== Metabolite changes in the high-hydrogen Chlamydomonas reinhardtii strain Stm6Glc4 during hydrogen production ==

Stm6Glc4 is a Chlamydomonas reinhardtii strain selected for high hydrogen yield that expresses the HUP1 hexose symporter, letting it use added glucose. Cells grown in acetate medium were sampled before hydrogen production. They were sampled again after washing into sulfur-depleted medium with 1 mM glucose and incubating in sealed bioreactors under strong light. Sulfur starvation lowers photosystem II activity, making the culture anaerobic so that hydrogenase is induced.

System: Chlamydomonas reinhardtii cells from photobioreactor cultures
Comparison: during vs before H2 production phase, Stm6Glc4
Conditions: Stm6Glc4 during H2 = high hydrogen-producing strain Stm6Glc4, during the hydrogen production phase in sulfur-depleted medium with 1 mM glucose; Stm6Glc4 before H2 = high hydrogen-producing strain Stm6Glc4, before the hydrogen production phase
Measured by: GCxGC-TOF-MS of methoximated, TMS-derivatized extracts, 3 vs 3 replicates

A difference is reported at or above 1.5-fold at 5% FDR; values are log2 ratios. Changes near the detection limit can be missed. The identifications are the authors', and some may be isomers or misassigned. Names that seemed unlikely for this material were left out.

Of 18 compounds compared, 2 were higher and 2 lower in “Stm6Glc4 during H2” than in “Stm6Glc4 before H2”.

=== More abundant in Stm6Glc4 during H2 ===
Lysine — +5.0, 3/3 agree

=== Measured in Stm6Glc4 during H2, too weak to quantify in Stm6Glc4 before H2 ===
Guanine — 3/3 replicates

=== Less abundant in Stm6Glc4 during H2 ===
Homoserine — -2.7, 3/3 agree

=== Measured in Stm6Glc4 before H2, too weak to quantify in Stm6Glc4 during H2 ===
Ethanolamine — 3/3 replicates

Lysine rose strongly, which fits protein breakdown during sulfur starvation; lysine forms several silylated derivatives, so the size of the fold is uncertain. Homoserine fell, and guanine appeared while ethanolamine was not detected during the hydrogen phase. The same direction of change is seen in wild-type cells.